## Metabolites annotated in human HEK293T cells by negative-mode HILIC LC-MS

Human HEK293T cells were grown in DMEM with dialyzed fetal bovine serum. Some cultures were switched for 17 hours to medium with uniformly 13C-labelled glucose, glutamine and acetate so that labelled metabolites could be traced. Metabolites were annotated in the unlabelled samples by matching MS/MS spectra and then extracted across all samples. The page lists the annotated names only, without amounts.

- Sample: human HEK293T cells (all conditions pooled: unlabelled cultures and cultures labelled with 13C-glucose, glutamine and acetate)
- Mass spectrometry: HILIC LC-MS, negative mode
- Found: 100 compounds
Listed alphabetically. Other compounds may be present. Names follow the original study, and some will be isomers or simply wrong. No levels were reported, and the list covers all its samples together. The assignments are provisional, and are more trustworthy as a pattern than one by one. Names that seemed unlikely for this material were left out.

2-Aminoadipic acid; 2-Aminobutyric acid; 2-Hydroxyglutaric acid; 2-Oxoadipic acid; 2-Oxobutanoic acid; 2-Oxoglutaric acid; 3-Hydroxy-3-methylglutaric acid; 3-Hydroxybutyric acid; 5'-Methylthioadenosine; Adenine; ADP; ADP-ribose; Alanine; alpha-D-Glucose.
AMP; Arginine; Argininosuccinic acid; Asparagine; Aspartic acid; ATP; Carbamoylaspartic acid; CDP; CDP-choline; CDP-ethanolamine; cis-Aconitic acid; Citric acid; CMP; CMP-N-acetylneuraminic acid.
CTP; dATP; dCTP; dGTP; Dihydroxyacetone phosphate; Docosahexaenoic acid; dTMP; dTTP; FMN; Fructose 1,6-bisphosphate; Fructose 6-phosphate; gamma-Glu-Cys; GDP; Glucose 6-phosphate.
Glutamic acid; Glutamine; Glutathione; Glutathione disulfide; Glycerol 3-phosphate; Glycine; GTP; Guanosine; Histidine; IMP; Inosine; Isocitric acid; Isoleucine; Lactic acid.
Leucine; Linoleic acid; Malic acid; Methionine; myo-Inositol; Myristic acid; N-Acetylaspartic acid; N-Acetylneuraminic acid; NAD+; NADH; NMN; Oleic acid; Ophthalmic acid; Orotic acid.
PA 16:0_18:1; Palmitic acid; Palmitoleic acid; Pantothenic acid; Phenylalanine; Phosphocreatine; Proline; Pseudouridine; Pyroglutamic acid; Pyruvic acid; Riboflavin; Ribulose 5-phosphate; S-Adenosylhomocysteine; S-Lactoylglutathione.
Sedoheptulose 1,7-bisphosphate; Serine; Stearic acid; Succinic acid; Taurine; Threonine; Tryptophan; Tyrosine; UDP; UDP-glucose; UDP-glucuronic acid; UDP-N-acetylglucosamine; UMP; Uridine.
UTP; Valine.

The list covers central carbon metabolism, including glycolytic and pentose phosphate intermediates such as fructose 1,6-bisphosphate, dihydroxyacetone phosphate and sedoheptulose 1,7-bisphosphate, TCA cycle acids and pyruvate. It also includes many ribo- and deoxyribonucleotides and several nucleotide sugars used in glycosylation, such as UDP-glucose, UDP-N-acetylglucosamine and CMP-N-acetylneuraminic acid. Negative mode favours phosphorylated and acidic compounds.